Mouse fetal brain metabolites: embryonic day 19.5 versus 15.5

Whole brains from mouse fetuses at embryonic day 15.5 were compared with brains at day 19.5, around birth, by reverse-phase liquid chromatography–mass spectrometry in negative ion mode. This period covers continued neuron production and the start of neuronal maturation.

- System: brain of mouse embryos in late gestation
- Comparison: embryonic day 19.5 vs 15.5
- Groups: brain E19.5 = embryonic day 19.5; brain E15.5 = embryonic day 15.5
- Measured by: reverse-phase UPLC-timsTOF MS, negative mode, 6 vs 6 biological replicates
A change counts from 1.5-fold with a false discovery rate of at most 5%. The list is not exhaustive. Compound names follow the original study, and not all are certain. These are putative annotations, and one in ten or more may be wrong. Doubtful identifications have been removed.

Of 61 compounds compared, 6 were higher and 5 lower in “brain E19.5” than in “brain E15.5”.

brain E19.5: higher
Compound	Fold change	q
4-Pyridoxic acid	55x	0.01
Hippuric acid	6.4x	0.002
Phenylacetylglycine	2.5x	0.01
N-Acetylaspartylglutamic acid	1.7x	0.002
N-Acetylaspartic acid	1.7x	0.002
N-Acetylalanine	1.6x	0.003

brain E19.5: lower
Compound	Fold change	q
Histidine	2.1x	5e-05
Cytidine 3'-monophosphate	2x	0.005
gamma-Glu-Leu	1.9x	0.001
UDP-glucuronic acid	1.6x	0.006
Gluconic acid	1.5x	0.03

N-acetylaspartate and N-acetylaspartylglutamate, both made mainly by neurons, rise as neurons mature. The largest increases, 4-pyridoxic acid, hippuric acid and phenylacetylglycine, are circulating organic anions that rise in other fetal organs too, so they likely reflect the fetal circulation rather than brain-specific metabolism. Histidine falls.